== Serum metabolites of unstressed dairy goats (Capra hircus), positive-ion LC–MS ==

Blood serum was taken from dairy goats under normal thermal conditions, forming the control group of a heat-stress and melatonin study. Extracts were analysed by untargeted reversed-phase UHPLC–high-resolution mass spectrometry in positive ion mode, which suits amines, amino acids, choline compounds and phospholipids.

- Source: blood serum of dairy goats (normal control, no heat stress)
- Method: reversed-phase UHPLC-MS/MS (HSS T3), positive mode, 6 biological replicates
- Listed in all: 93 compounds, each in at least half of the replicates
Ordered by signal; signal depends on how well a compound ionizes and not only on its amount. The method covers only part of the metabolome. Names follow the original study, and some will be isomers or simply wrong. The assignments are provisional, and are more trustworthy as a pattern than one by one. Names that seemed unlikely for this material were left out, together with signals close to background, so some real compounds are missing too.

- LPC 18:2
- Leucine
- Tryptophan
- Betaine
- Phenylalanine
- Creatine
- LPC 18:1
- LPC 16:0
- Hippuric acid
- Phenylacetylglycine
- Choline
- Proline
- Creatinine
- LPC 20:4
- LPC 16:1
- Tyrosine
- Arginine
- CAR 2:0
- Carnitine
- LPC 18:3
- Kynurenine
- Inosine
- PC 18:0_18:2
- 5-Aminovaleric acid betaine
- LPC 15:0
- PC 18:0_20:4
- Cholic acid
- LPC 17:0
- Glutamine
- LPC 14:0
- Citrulline
- 3-Methylhistidine
- LPC 22:5
- Guanosine
- Citric acid
- Pipecolic acid
- PC 18:2_18:2
- Methionine
- Indole-3-propionic acid
- Trimethylamine N-oxide
- Glycocholic acid
- CAR 3:0
- Dimethylarginine
- CAR 4:0
- Trimethyllysine
- LPC 20:5
- LPC 20:3
- Indole-3-acetic acid
- Glu-Leu
- Histidine
- 3-Hydroxy-3-methylglutaric acid
- Sarcosine
- Taurocholic acid
- Alanine
- PC 18:1_18:2
- N-Methyllysine
- Cinnamoylglycine
- Cytidine
- LPC 22:6
- Glycerophosphocholine
- Pantothenic acid
- Glutamic acid
- PC 16:0_22:6
- PC 16:0_20:5
- Dimethyl sulfone
- Isovalerylglycine
- Enterolactone
- Ornithine
- LPE 18:1
- Methionine sulfoxide
- Glycodeoxycholic acid
- CAR 18:1
- CAR 16:1
- CAR 14:1
- 3-Hydroxyisovalerylcarnitine
- CAR 10:1
- SM 18:1;O2/24:1
- 3-Methyl-2-oxobutanoic acid
- CAR 16:0
- gamma-Glu-Tyr
- gamma-Glu-Phe
- Pro-Hyp
- PC 14:0_16:1
- Thymidine
- Deoxycholic acid
- 4-Hydroxyhippuric acid
- Adenosine
- LPE 16:0
- 5-Hydroxyindoleacetic acid
- Chenodeoxycholic acid
- PE 16:0_20:4
- Cortisol
- SM 18:2;O2/16:0

The top of the list combines lysophosphatidylcholines (LPC 18:2, 18:1, 16:0) with free amino acids such as leucine, tryptophan and phenylalanine and with quaternary amines such as betaine, choline and carnitine. Acetylcarnitine and other short-chain acylcarnitines reflect fatty-acid and branched-chain amino-acid oxidation. Creatine and creatinine, together with 3-methylhistidine, are markers linked to muscle.